Title: Shikimate 3-phosphate

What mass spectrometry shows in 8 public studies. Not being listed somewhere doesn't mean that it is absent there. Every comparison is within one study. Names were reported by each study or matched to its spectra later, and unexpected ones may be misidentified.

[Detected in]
leaf (Avena sativa) [1 study]
cultured cells (Chromochloris zofingiensis) [1 study]
cultured cells (Comamonas testosteroni) [1 study]
cultured cells (Escherichia coli) [1 study]
leaf (Ginkgo biloba) [1 study]
cultured cells (Salmonella enterica) [1 study]
cultured cells (Streptomyces virginiae) [1 study]
cultured cells (Sulfitobacter sp.) [1 study]

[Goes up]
Escherichia coli K-12 cells grown in shake flasks; stationary phase (1 d) vs exponential phase, on glucose: 5.5× (n=3)
Escherichia coli K-12 cells grown in shake flasks; stationary phase (3 d) vs exponential phase, on glucose: 11× (n=3)

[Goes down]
mycelium of Streptomyces strain KH13 (Streptomyces virginiae) scraped from CPDA plates; confrontation culture with fungal pathogen vs KH13 grown alone: 3.4× (n=3)
Escherichia coli K-12 cells grown in shake flasks; 42 °C vs 37 °C, both on glucose: 1.7× (n=3)